== Amino acids and acylcarnitines in dried blood spots from human term newborns ==

Dried blood spots collected for routine newborn screening were taken from exclusively breastfed term infants 24 to 48 hours after birth. The infants were small, appropriate or large for gestational age, and all are pooled here. Amino acids and carnitine esters were extracted, converted to butyl esters and measured by flow-injection tandem mass spectrometry against isotope-labelled internal standards, as in clinical screening for inborn errors of metabolism.

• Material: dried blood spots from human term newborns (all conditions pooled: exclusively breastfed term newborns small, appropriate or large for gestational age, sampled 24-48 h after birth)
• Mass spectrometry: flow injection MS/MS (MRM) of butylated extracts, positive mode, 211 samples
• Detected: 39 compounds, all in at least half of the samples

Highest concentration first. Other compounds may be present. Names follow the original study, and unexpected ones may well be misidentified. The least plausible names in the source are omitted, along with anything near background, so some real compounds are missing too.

• Glutamic acid
• Alanine
• Leucine or Isoleucine
• Valine
• Tyrosine
• Ornithine
• Phenylalanine
• CAR 2:0	seen in 209 of 211
• Carnitine
• Methionine
• Citrulline
• Arginine
• CAR 16:0
• CAR 3:0
• CAR 18:1
• CAR 18:0
• CAR 4:0
• CAR 16:1	seen in 209 of 211
• CAR 14:0
• CAR 4:0;OH
• CAR 18:2
• CAR 14:1
• CAR 5:0
• CAR 12:0
• CAR 5:0;OH
• CAR 5:0;DC
• CAR 10:0
• CAR 6:0
• CAR 8:0
• CAR 16:0;OH	seen in 209 of 211
• CAR 6:0;DC	seen in 208 of 211
• CAR 10:1	seen in 209 of 211
• CAR 14:2	seen in 209 of 211
• CAR 14:0;OH	seen in 207 of 211
• CAR 16:1;OH
• Argininosuccinic acid	seen in 157 of 211
• CAR 18:1;OH
• CAR 5:1	seen in 209 of 211
• CAR 18:2;OH	seen in 206 of 211

Free amino acids dominate, led by glutamic acid, alanine and the branched-chain amino acids. Among carnitine species, free carnitine and acetylcarnitine (CAR 2:0) far exceed the others, and long-chain esters such as CAR 16:0 and CAR 18:1 outrank most short- and medium-chain ones. Without chromatography, isobaric compounds are not separated, so leucine and isoleucine are reported together and some short acylcarnitines may include isomers.